## Lipid levels across differentiation, Scd1 or Scd2 knockout and oleate supplementation in mouse C2C12 cells

Stearoyl-CoA desaturases (SCD1 and SCD2) introduce the first double bond into palmitoyl- and stearoyl-CoA, producing the monounsaturated fatty acids palmitoleate and oleate. Wild-type, Scd1-knockout and Scd2-knockout C2C12 mouse cells were induced for 96 h toward a brown adipocyte-like state, with or without 10 µM oleic acid, and compared with undifferentiated wild-type cells. Lipids were profiled by C30 reverse-phase LC-MS/MS.

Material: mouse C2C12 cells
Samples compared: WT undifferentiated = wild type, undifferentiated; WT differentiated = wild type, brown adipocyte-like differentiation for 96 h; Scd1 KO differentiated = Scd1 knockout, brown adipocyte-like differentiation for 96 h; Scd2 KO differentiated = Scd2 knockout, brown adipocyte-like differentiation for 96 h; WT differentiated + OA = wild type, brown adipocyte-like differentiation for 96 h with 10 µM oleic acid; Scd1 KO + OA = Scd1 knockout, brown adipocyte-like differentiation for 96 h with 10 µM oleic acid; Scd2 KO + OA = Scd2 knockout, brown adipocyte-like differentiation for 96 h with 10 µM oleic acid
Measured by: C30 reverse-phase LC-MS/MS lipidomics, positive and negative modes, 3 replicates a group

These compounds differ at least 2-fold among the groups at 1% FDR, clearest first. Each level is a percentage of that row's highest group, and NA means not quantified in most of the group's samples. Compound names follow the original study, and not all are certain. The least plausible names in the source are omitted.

name	WT undifferentiated	WT differentiated	Scd1 KO differentiated	Scd2 KO differentiated	WT differentiated + OA	Scd1 KO + OA	Scd2 KO + OA
PI 36:1	34	78	6	5	100	9	8
LPE 22:6	25	13	22	100	13	19	69
LPE 22:5	29	14	21	100	16	18	68
CL 72:5	18	53	78	77	60	97	100
PI 36:2	61	80	21	19	100	25	28
LPC 22:6	31	13	25	100	11	19	57
FA 22:5	36	15	18	100	19	11	71
LPC 22:5	30	13	21	100	16	16	43
PE O-38:5	36	22	72	100	21	65	85
LPC 20:4	22	13	31	100	16	23	49
PE P-34:2	40	100	27	16	81	28	16
PC 38:4	35	29	62	100	23	57	91
FA 22:6	71	25	23	100	29	13	83
LPG 18:1	48	18	16	79	22	16	100
PC 34:2	40	100	49	22	87	47	27
TG 58:7	25	77	99	82	83	87	100
PC 40:6	57	34	57	100	28	56	100
DG 32:1	33	86	70	48	100	17	16
LPE 20:4	39	26	36	100	31	35	72
TG 58:8	22	47	79	100	43	61	78
CL 72:8	95	83	51	20	100	55	17
PE O-38:4	75	36	100	100	33	83	74
CL 72:4	17	22	37	35	30	100	89
LPS 18:0	46	27	78	100	31	80	98
LPE 16:1	26	25	30	100	25	28	81
CL 70:5	30	86	89	70	82	100	81
LPE 18:2	50	32	38	100	39	45	85
PE O-36:3	50	88	42	37	100	50	39
TG 56:3	25	77	50	44	100	71	66
FA 20:2	20	70	53	100	76	41	97
PE O-36:2	70	85	53	38	100	60	40
PE 34:2	35	90	59	42	100	69	43
PE O-40:5	79	33	83	100	32	79	75
PS 38:5	51	42	95	100	38	84	90
LPC 14:0	62	32	39	100	30	33	68
PE O-34:2	54	92	47	37	100	53	40
LPC 15:0	93	35	44	100	38	31	62
LPE 16:0	38	35	35	94	36	40	100
PS 38:4	50	50	83	100	45	66	90
PS 40:6	74	46	88	100	39	82	98
TG 50:2	36	67	72	48	75	100	84
Stearic acid	44	40	52	100	41	48	86
PG 32:1	71	100	55	34	96	59	40
PC 38:5	44	40	71	87	39	76	100
LPE 18:1	48	44	40	100	60	50	88
Myristic acid	52	49	48	100	43	31	98
SM 32:1;O2	100	93	38	36	83	50	53
FA 18:1	34	54	48	100	65	46	100
LPC 18:0	53	34	55	100	35	47	80
TG 54:5	62	41	100	98	35	68	70
LPE 18:0	48	39	48	100	47	51	84
Heptadecanoic acid	45	50	49	100	49	34	88
PC O-36:4	43	42	77	100	39	71	93
PC 40:5	82	47	65	100	40	62	95
FA 18:3	97	46	57	100	59	26	92
LPC 17:0	63	39	50	100	41	36	72
PE 40:5	85	49	69	100	43	62	79
DG 38:2	32	85	46	57	100	57	63
PS 38:6	60	53	83	100	36	58	81
PS 40:5	88	51	77	100	41	66	84
CL 68:5	38	100	54	34	81	53	33
DG 36:3	64	82	59	44	100	58	48
DG 36:4	81	95	70	42	100	59	41
LPC 16:0	63	43	45	100	39	34	64
TG 56:5	100	46	91	90	43	70	73
LPC 16:1	53	40	40	100	48	37	84
TG 58:6	63	42	69	100	41	55	63
PC O-38:5	49	43	83	93	48	96	100
PS 40:4	78	54	71	100	42	63	85
HexCer 34:1;O2	100	40	62	65	40	66	60
PE P-40:6	77	100	42	46	93	51	59
LPC 20:1	30	33	34	100	37	36	59
PE 36:3	67	87	71	48	100	81	59
PC 38:6	58	40	58	75	40	61	100
PI 40:6	43	100	72	86	100	64	86
DG 34:1	41	88	74	63	100	69	62
PI 40:4	46	90	70	100	88	66	96
CL 68:4	37	100	78	66	82	92	72
TG 56:2	45	86	83	55	100	92	64
PS 36:4	47	69	100	97	50	71	77
PC 40:4	70	54	67	100	44	60	95
LPC 18:1	55	45	45	100	60	47	89
TG 56:8	100	51	81	66	42	61	62
CL 70:6	52	100	85	49	96	95	49
PI 38:6	50	98	48	40	100	70	56
PE 38:1	37	74	64	63	100	84	77
SM 38:1;O2	100	66	49	72	52	60	59
PG 34:0	100	77	63	48	68	49	50
LPC 18:2	74	47	39	100	70	38	65
SM 38:2;O2	100	64	36	62	55	39	52
MLCL 52:2	65	43	71	66	48	84	100
TG 54:4	100	49	62	58	42	41	53
PE 34:1	80	80	47	69	100	56	84

PI 36:1 and PI 36:2 are highest in differentiated wild-type cells and stay low in both knockouts even with oleate. Lysophospholipids and free fatty acids carrying 20:4, 22:5 or 22:6 chains peak in differentiated Scd2-knockout cells. Several cardiolipins, such as CL 72:5, CL 72:4, CL 70:5 and CL 68:4, are lowest in undifferentiated cells. Replicates are separate cultures of each cell line, not independent animals.